**5-Hydroxylysine**

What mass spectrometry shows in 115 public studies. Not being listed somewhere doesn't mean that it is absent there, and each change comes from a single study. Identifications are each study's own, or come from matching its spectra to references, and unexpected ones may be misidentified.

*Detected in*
- blood plasma (Homo sapiens) — 15 studies
- feces (Homo sapiens) — 14 studies
- blood serum (Mus musculus) — 10 studies
- blood serum (Homo sapiens) — 7 studies
- feces (Mus musculus) — 7 studies
- urine (Homo sapiens) — 4 studies
- liver (Mus musculus) — 4 studies
- blood plasma (Mus musculus) — 4 studies
- blood plasma (Bos taurus) — 2 studies
- breast milk (Homo sapiens) — 2 studies
- heart (Mus musculus) — 2 studies
- kidney (Mus musculus) — 2 studies
- brain (Mus musculus) — 2 studies
- liver (Oncorhynchus mykiss) — 2 studies
- blood serum (Sus scrofa) — 2 studies
- seed (Amaranthus caudatus) — 1 study
- seed (Amaranthus cruentus) — 1 study
- coelomic fluid (Azumapecten farreri) — 1 study
- jejunum (Bos grunniens) — 1 study
- jejunum (Bos grunniens with Escherichia coli) — 1 study
- jejunum (Bos grunniens with Escherichia coli with Pediococcus pentosaceus) — 1 study
- ovary (Canis lupus familiaris) — 1 study
- blood plasma (Canis lupus familiaris) — 1 study
- rectal contents (Capra hircus) — 1 study
- ovary (Capra hircus) — 1 study
- uterus (Capra hircus) — 1 study
- antler tip mesenchyme (Cervus nippon) — 1 study
- feces (Felis catus) — 1 study
- blood serum (Gallus gallus) — 1 study
- cecum (Gallus gallus) — 1 study
- feces (Gallus gallus) — 1 study
- HEK293 cells (Homo sapiens) — 1 study
- colorectal tumor (Homo sapiens) — 1 study
- colostrum (Homo sapiens) — 1 study
- Ramos cells (Homo sapiens) — 1 study
- skin (Homo sapiens) — 1 study
- patient-derived xenograft tumor (Homo sapiens with Mus musculus) — 1 study
- breast tumor (Homo sapiens) — 1 study
- meconium (Homo sapiens) — 1 study
- semen (Homo sapiens) — 1 study
- pancreas (Homo sapiens) — 1 study
- Panc 10.05 cells (Homo sapiens) — 1 study
- ISE6 cells (Ixodes scapularis) — 1 study
- ISE6 cells (Ixodes scapularis with Anaplasma phagocytophilum) — 1 study
- ISE6 cells (Ixodes scapularis with Borrelia burgdorferi) — 1 study
- ISE6 cells (Ixodes scapularis with Rickettsia buchneri) — 1 study
- heart left ventricle (Mus musculus) — 1 study
- colon (Mus musculus) — 1 study
- jejunum (Mus musculus) — 1 study
- MSIE cells (Mus musculus) — 1 study
- gastrocnemius muscle (Mus musculus) — 1 study
- small intestinal content (Mus musculus) — 1 study
- placenta (Mus musculus) — 1 study
- fetal serum (Mus musculus) — 1 study
- cecal contents (Mus musculus) — 1 study
- quadriceps muscle (Mus musculus) — 1 study
- striatum (Mus musculus) — 1 study
- testis (Mus musculus) — 1 study
- abdominal aorta (Oryctolagus cuniculus) — 1 study
- blood serum (Ovis aries) — 1 study
- feces (Panthera tigris altaica) — 1 study
- hepatopancreas (Penaeus vannamei) — 1 study
- blood plasma (Rattus norvegicus) — 1 study
- cecal content (Rattus norvegicus) — 1 study
- blood serum (Rattus norvegicus) — 1 study
- liver (Rattus norvegicus) — 1 study
- intestinal contents (Siniperca chuatsi) — 1 study
- heart (Sus scrofa) — 1 study
- ileum (Sus scrofa) — 1 study

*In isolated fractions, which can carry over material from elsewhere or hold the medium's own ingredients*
- duodenum, mucus (Camelus bactrianus) — 1 study
- jejunum, mucus (Camelus bactrianus) — 1 study
- ileum, mucus (Camelus bactrianus) — 1 study
- cultured cells, culture medium (Enterococcus faecalis) — 1 study
- MSIE cells, culture medium (Mus musculus) — 1 study
- cultured cells, culture medium (Staphylococcus aureus) — 1 study

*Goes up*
- transplant recipients without GVHD (day 90) vs healthy sibling donors, in human EDTA blood plasma from adults in HLA-identical sibling stem cell transplant pairs: 1.6x (n=30)
- transplant recipients at acute GVHD onset vs healthy sibling donors, in human EDTA blood plasma from adults in HLA-identical sibling stem cell transplant pairs: 1.8x (n=26)
- 12 months vs 6 months, vaginally delivered non-allergic infants, in feces of human infants at risk of allergy: 3.5x (n=39)
- bacterial colonization vs germ-free, at 9 weeks, in feces of gnotobiotic C57BL/6J mice: 3.6x (n=4)
- bacteria plus yeast colonization vs germ-free, at 9 weeks, in feces of gnotobiotic C57BL/6J mice: 5.2x (n=4)
- bacteria plus yeasts vs yeasts alone, at 4 weeks, in feces of gnotobiotic C57BL/6J mice: 5.1x (n=3)
- antibiotic cocktail (3 days) vs untreated, in faeces of 8-week-old male C57BL/6 mice: 8.3x (n=38)
- 2 months old vs newborn, in ovaries of female Jining Gray goats: 2x (n=5)
- PDAC tumor vs non-tumor pancreatic tissue, in pancreatic tissue from patients with pancreatic ductal adenocarcinoma: 2.2x (n=33)
- chronic venous ulcer edge vs unwounded skin, in skin biopsies from the lower leg of older human adults: 4x (n=9)

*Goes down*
- calorie restriction (fasted overnight) vs ad libitum feeding (not fasted), in blood serum of 87-week-old female C57BL/6J mice: 1.9x (n=8)
- postnatal day 56 vs postnatal day 21, vehicle-treated, in mid-brain segment including basal ganglia of C57BL/6 mice: 2.2x (n=6)
- ischemia-reperfusion injury vs sham surgery (day 21), in kidney of adult male C57BL/6 mice: 6x (n=4)
- unilateral ischemia-reperfusion vs sham surgery (day 10), in kidney of adult male C57BL/6 mice: 16x (n=4)
- postnatal day 56 vs postnatal day 21, vehicle-treated, in liver of C57BL/6 mice: 1.6x (n=6)